== Serum metabolites in chronic renal failure with anemia versus healthy adults, positive-mode LC-MS ==

Serum from adults with advanced chronic renal failure (eGFR below 20 mL/min/1.73 m²) and anemia, not yet on dialysis, was compared with serum from age- and sex-matched adults with normal kidney function. Extracts were profiled by untargeted reverse-phase LC-MS in positive ionization mode. Many gut-microbe-derived compounds are normally cleared by the kidney and accumulate as uremic solutes when filtration fails.

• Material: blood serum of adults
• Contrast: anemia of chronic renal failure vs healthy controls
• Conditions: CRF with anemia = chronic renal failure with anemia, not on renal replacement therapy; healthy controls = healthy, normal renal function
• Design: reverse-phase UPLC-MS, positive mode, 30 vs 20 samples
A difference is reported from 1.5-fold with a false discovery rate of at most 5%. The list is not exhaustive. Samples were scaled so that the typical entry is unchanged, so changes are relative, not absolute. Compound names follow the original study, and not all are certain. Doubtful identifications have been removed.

Of 52 compounds tested, 11 were higher and 5 lower in “CRF with anemia” than in “healthy controls”.

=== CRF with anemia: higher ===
• Phenylacetylglutamine: 16-fold, q=5e-13
• Phenylacetylglycine: 10-fold, q=1e-18
• Methylimidazoleacetic acid: 7.4-fold, q=5e-11
• 1-Methylhistidine: 6.9-fold, q=2e-17
• CAR 4:0: 5.8-fold, q=2e-12
• Kynurenic acid: 5.7-fold, q=1e-13
• Creatinine: 3.8-fold, q=1e-13
• Hippuric acid: 3.7-fold, q=0.0004
• Indolelactic acid: 3.1-fold, q=2e-15
• Indole-3-acetic acid: 1.7-fold, q=0.002
• Kynurenine: 1.5-fold, q=2e-05

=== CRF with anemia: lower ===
• Glycerophosphocholine: 3-fold, q=5e-11
• Creatine: 2.3-fold, q=5e-11
• Carnitine: 1.8-fold, q=5e-13
• Betaine: 1.6-fold, q=8e-11
• Tryptophan: 1.5-fold, q=5e-13

Phenylacetylglutamine and phenylacetylglycine, the largest increases, and the smaller rises in hippuric acid and indole-3-acetic acid are well-known uremic retention solutes that come from gut bacterial metabolism of dietary aromatic compounds. Creatinine is raised, as expected with reduced filtration, and kynurenine and kynurenic acid rise while tryptophan falls, consistent with increased tryptophan breakdown along the kynurenine pathway. Patients take various medications, which can influence serum composition.